== FA 18:1;O2 ==

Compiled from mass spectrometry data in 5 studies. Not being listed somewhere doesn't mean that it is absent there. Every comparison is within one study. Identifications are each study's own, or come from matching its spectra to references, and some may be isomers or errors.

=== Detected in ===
blood plasma (Homo sapiens) [2 studies]
whole plant (Arabidopsis thaliana) [1 study]
hypocotyl (Cucurbita moschata) [1 study]
leaf (Populus deltoides) [1 study]
phloem (Populus deltoides) [1 study]